Lipid mediators in mouse bronchoalveolar lavage fluid 11 days after influenza A (PR8) infection versus mock

C57BL/6 mice were infected with the mouse-adapted influenza A strain A/Puerto Rico/8/34 (PR8) and their airways were lavaged 11 days later; mock-infected mice received PBS and were lavaged at day 19. Eicosanoids and related oxygenated fatty acids were measured by targeted LC-MS/MS using isotope-labelled standards. Lipoxins such as LXA4 are lipoxygenase products associated with the resolution of inflammation.

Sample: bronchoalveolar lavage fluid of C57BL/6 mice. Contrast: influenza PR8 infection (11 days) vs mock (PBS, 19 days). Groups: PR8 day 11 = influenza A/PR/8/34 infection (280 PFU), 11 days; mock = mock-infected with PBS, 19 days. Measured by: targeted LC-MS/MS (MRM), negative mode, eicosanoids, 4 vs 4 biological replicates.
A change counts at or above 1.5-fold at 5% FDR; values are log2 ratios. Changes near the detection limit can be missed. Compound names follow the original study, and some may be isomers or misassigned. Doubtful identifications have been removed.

Of 69 compounds compared, 52 were higher and 1 lower in “PR8 day 11” than in “mock”.

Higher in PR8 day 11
LXA4	+7.7, 4/4 agree
Prostaglandin J2	+6.0, 4/4 agree
tetranor-12R-HETE	+5.7, 4/4 agree
20-HDoHE	+4.8, 4/4 agree
11-trans-LTE4	+4.4, 4/4 agree
19(20)-EpDPE	+4.4, 4/4 agree
8-HDoHE	+4.2, 4/4 agree
7-HDoHE	+4.1, 4/4 agree
5,15-DiHETE	+4.0, 4/4 agree
9-HETE	+3.9, 4/4 agree
19,20-DiHDPA	+3.9, 4/4 agree
15-HETE	+3.6, 4/4 agree
11,12-DiHETrE	+3.5, 4/4 agree
16-HDoHE	+3.5, 4/4 agree
16(17)-EpDPE	+3.5, 4/4 agree
18-HEPE	+3.4, 4/4 agree
13-HDoHE	+3.2, 4/4 agree
5,6-EET	+3.2, 4/4 agree
10-HDoHE	+3.1, 4/4 agree
13-OxoODE	+3.1, 4/4 agree
14,15-DiHETrE	+3.0, 4/4 agree
PGD2	+3.0, 4/4 agree
8-HETE	+3.0, 4/4 agree
Prostaglandin E2	+3.0, 4/4 agree
4-HDoHE	+2.8, 4/4 agree
11-HETE	+2.8, 4/4 agree
13-HODE	+2.8, 4/4 agree
13,14-Dihydro-15-keto-PGE2	+2.8, 4/4 agree
LTE4	+2.7, 4/4 agree
9-HODE	+2.6, 4/4 agree
5-oxoETE	+2.6, 4/4 agree
11-HDoHE	+2.6, 4/4 agree
5-HETE	+2.5, 4/4 agree
12,13-EpOME	+2.5, 4/4 agree
17-HDoHE	+2.4, 4/4 agree
12-epi-LTB4	+2.3, 4/4 agree
15-HETrE	+2.2, 4/4 agree
15-HEPE	+2.1, 4/4 agree
9,10-EpOME	+2.1, 4/4 agree
14-HDoHE	+1.9, 4/4 agree
12,13-DiHOME	+1.9, 4/4 agree
8,9-EET	+1.9, 4/4 agree
6,15-Diketo-13,14-dihydro-PGF1a	+1.8, 4/4 agree
5-HETrE	+1.7, 4/4 agree
9,10-DiHOME	+1.7, 4/4 agree
13-HOTrE	+1.6, 4/4 agree
5,6-DHET	+1.6, 4/4 agree
13,14-Dihydro-15-keto-PGD2	+1.4, 4/4 agree
15-OxoEDE	+1.3, 4/4 agree
9-HOTrE	+1.3, 4/4 agree
Arachidonic acid	+1.2, 4/4 agree
12-HEPE	+1.2, 4/4 agree

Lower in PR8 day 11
19-HETE	-2.1, 4/4 agree

LXA4 rises about 200-fold, with prostaglandin J2, tetranor-12R-HETE and the cysteinyl leukotriene 11-trans-LTE4 also strongly elevated. The linoleic acid epoxides 9,10- and 12,13-EpOME show only modest rises at this stage.